# Lung metabolite levels in female ApoE-deficient mice across cigarette smoke, heated tobacco aerosol, cessation and switching groups

Female ApoE-/- mice were exposed whole-body for 3 or 6 months to filtered air, smoke from 3R4F reference cigarettes, or nicotine-matched aerosols from two heat-not-burn products: CHTP 1.2, which heats tobacco with a carbon heat source, and THS 2.2, which heats it electrically. Two further groups received cigarette smoke for 3 months and then either fresh air (cessation) or CHTP 1.2 aerosol (switch) for 3 more months. Right lung tissue was profiled by untargeted liquid chromatography-mass spectrometry.

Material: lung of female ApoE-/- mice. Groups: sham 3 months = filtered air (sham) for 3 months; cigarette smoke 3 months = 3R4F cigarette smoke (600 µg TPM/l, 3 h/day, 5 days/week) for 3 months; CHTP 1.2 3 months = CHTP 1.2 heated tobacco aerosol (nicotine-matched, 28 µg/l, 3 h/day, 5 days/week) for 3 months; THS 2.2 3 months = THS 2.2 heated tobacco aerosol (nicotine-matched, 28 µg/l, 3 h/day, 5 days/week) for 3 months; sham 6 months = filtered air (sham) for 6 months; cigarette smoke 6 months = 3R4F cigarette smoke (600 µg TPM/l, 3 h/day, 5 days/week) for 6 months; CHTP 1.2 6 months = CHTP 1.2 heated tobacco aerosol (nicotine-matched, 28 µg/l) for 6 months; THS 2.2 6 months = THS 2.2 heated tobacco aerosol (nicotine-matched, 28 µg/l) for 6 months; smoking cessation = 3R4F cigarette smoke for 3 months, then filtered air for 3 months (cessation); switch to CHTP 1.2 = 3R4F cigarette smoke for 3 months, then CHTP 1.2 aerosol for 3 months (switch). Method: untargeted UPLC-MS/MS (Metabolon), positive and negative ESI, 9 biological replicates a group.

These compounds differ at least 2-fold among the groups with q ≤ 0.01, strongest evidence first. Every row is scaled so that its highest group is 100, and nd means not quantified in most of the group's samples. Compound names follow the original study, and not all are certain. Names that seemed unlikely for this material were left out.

Metabolite,sham 3 months,cigarette smoke 3 months,CHTP 1.2 3 months,THS 2.2 3 months,sham 6 months,cigarette smoke 6 months,CHTP 1.2 6 months,THS 2.2 6 months,smoking cessation,switch to CHTP 1.2
epsilon-(gamma-Glutamyl)lysine,15,84,18,16,15,100,15,15,24,34
Dihydrobiopterin,21,100,16,14,18,99,18,14,29,39
LPS 16:0 (tentative),24,100,35,31,27,98,27,23,44,46
Methyl glucopyranoside,39,84,33,32,28,100,30,31,57,59
Itaconic acid,14,71,18,18,25,100,21,19,46,55
Deoxycytidine,30,100,29,28,21,86,25,24,45,48
Cystathionine,30,85,28,27,28,100,25,23,40,26
N-Acetylputrescine,34,94,42,41,30,100,34,38,44,55
N-Acetylaspartic acid,42,91,44,43,32,100,31,36,59,64
LPC P-16:0 (tentative),50,97,51,47,43,100,49,39,57,51
Glycerophosphoinositol (tentative),38,100,44,41,40,95,38,33,53,48
Deoxyinosine,37,68,31,39,34,100,34,22,44,62
Bilirubin,48,79,37,32,26,100,28,33,51,54
Quinolinic acid,24,59,35,27,24,95,42,36,58,100
Cysteine-glutathione disulfide,11,52,16,18,24,100,16,13,42,53
Methylsuccinic acid,37,99,50,38,33,100,34,32,53,81
Phe-Gly,36,51,28,30,31,100,32,28,46,80
Thioproline,42,87,47,44,44,100,47,46,55,74
N-Acetylalanine,50,72,37,33,45,100,43,34,61,65
Hercynine (tentative),40,87,42,38,47,100,60,41,64,64
LPG 18:0,46,97,60,45,45,100,42,44,66,65
LPI 18:1 (tentative),38,79,45,40,35,100,44,33,59,49
N-Palmitoleoyltaurine (tentative),35,100,54,39,24,88,30,39,54,50
beta-Citrylglutamic acid,59,99,56,49,38,100,42,39,47,67
Cysteine,40,91,45,42,44,100,45,43,54,82
FA 16:1;DC (tentative),58,100,48,36,42,67,44,43,47,47
LPI 18:2 (tentative),44,89,59,52,48,100,49,36,44,52
Leu-Gly,35,61,33,30,36,100,30,39,46,65
SM 39:2;O2 (tentative),91,45,100,86,80,27,87,73,82,43
Tyr-Gly,32,46,42,27,50,100,35,40,74,89
Tetradecanedioic acid,51,100,50,40,44,76,48,43,55,67
N-Oleoyl taurine,34,81,55,31,37,100,41,49,70,66
Ribonic acid,85,62,100,85,87,49,84,79,93,81
MG 16:1 (tentative),40,71,67,40,40,100,66,44,66,53
N-Linoleoyltaurine (tentative),48,97,67,42,55,100,55,55,81,77
Thymidine,47,100,61,47,42,99,45,36,64,68
SM 38:2;O2 (tentative),87,63,100,98,92,48,99,100,84,68
N-Acetylmethionine,54,67,51,40,42,100,52,34,64,65
Nicotinamide N-oxide,100,84,99,72,86,40,85,55,95,69
LPI 20:4 (tentative),48,82,61,46,43,100,45,37,65,61
Ribose 1-phosphate,65,100,60,43,39,95,41,40,69,62
LPC 16:1 (tentative),54,94,68,51,63,100,50,38,71,58
N1-Acetylspermidine or N8-Acetylspermidine,48,73,53,53,49,77,46,46,67,100
Guanidinoethyl sulfonate,42,78,56,49,35,100,40,41,50,71
SM 18:2;O2/18:1 (tentative),88,50,93,100,74,49,87,78,73,62
1-Carboxyethylleucine,39,54,41,29,43,100,33,48,55,75
Maltotetraose,59,100,57,55,51,77,53,38,80,48
Palmitoylcholine,63,81,50,60,64,100,57,52,88,99
Hypoxanthine,77,100,52,45,43,84,51,35,82,78
1-Methyl-4-imidazoleacetic acid,88,63,79,89,93,42,88,69,100,81
MG 22:6 (tentative),42,62,62,36,41,100,58,53,69,65
Thiamine,63,71,52,44,50,86,62,38,64,100
SM 37:1;O2 (tentative),99,45,93,85,73,38,81,75,100,57
Xanthosine,61,78,54,42,52,100,51,40,69,77
3-Methylhistidine,46,92,66,62,47,100,52,53,96,95
MG 18:3,43,67,65,49,48,100,63,57,68,67
gamma-Glu-Trp,72,100,45,53,40,85,41,40,64,70
N1-Methyl-2-pyridone-5-carboxamide,43,100,75,48,39,93,61,74,97,78
Pantetheine,59,90,55,52,57,89,47,56,100,100
Guanidinosuccinic acid,63,56,100,71,63,43,96,82,50,58

Most varying metabolites reach their highest level in the two cigarette smoke groups, among them itaconate, an immunoregulatory metabolite made by activated macrophages, and bilirubin, the end product of heme breakdown initiated by heme oxygenase; the kynurenine-pathway product quinolinate also rises with smoke but peaks in the switch group. The heated tobacco groups mostly resemble the sham groups, while cessation and switch groups tend to sit in between. Several sphingomyelins show the opposite pattern, lowest in the smoke-exposed groups.